Title: TG 56:9

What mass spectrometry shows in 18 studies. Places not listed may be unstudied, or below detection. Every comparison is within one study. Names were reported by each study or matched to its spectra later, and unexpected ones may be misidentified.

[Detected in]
blood plasma (Homo sapiens) [6 studies]
blood plasma (Mus musculus) [2 studies]
blood plasma (Gadus morhua) [1 study]
peripheral blood mononuclear cells (Homo sapiens) [1 study]
blood (Homo sapiens) [1 study]
heart left ventricle (Homo sapiens) [1 study]
breast milk (Homo sapiens) [1 study]
esophageal squamous cell carcinoma cells (Homo sapiens) [1 study]
OVCAR-8 cells (Homo sapiens) [1 study]
heart (Mus musculus) [1 study]
liver (Mus musculus) [1 study]
ovary (Mytilus edulis) [1 study]
testis (Mytilus edulis) [1 study]
leaf (Solanum lycopersicum) [1 study]
ocean water column (microbial community) [1 study]

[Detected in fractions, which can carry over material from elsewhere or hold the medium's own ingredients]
liver, microsomes (Gadus morhua) [1 study]

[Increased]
blood plasma of male C57BL/6J background mice; high-fat diet vs chow, ob/ob: 3.8-fold (n=7)
heart of mice; Taz knockout vs wild type, both on control chow: 3.1-fold (n=6)
human OVCAR-8 ovarian carcinoma cells; MBOAT7 sgRNA vs non-targeting sgRNA, both in non-targeting control background: 1.5-fold (n=3)

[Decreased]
blood plasma of male C57BL/6J background mice; ob/ob vs wild type, both on chow diet: 8.6-fold (n=7)
blood plasma of male C57BL/6J background mice; ob/ob vs wild type, both on high-fat diet: 1.5-fold (n=9)
human OVCAR-8 ovarian carcinoma cells; MMD re-expression vs empty vector, both in MMD knockout: 3.3-fold (n=3)
human OVCAR-8 ovarian carcinoma cells; MMD overexpression vs empty vector, both with non-targeting sgRNA: 2-fold (n=3)

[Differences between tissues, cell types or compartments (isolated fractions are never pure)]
Mytilus edulis; ovary vs testis: 5.8-fold higher (n=43)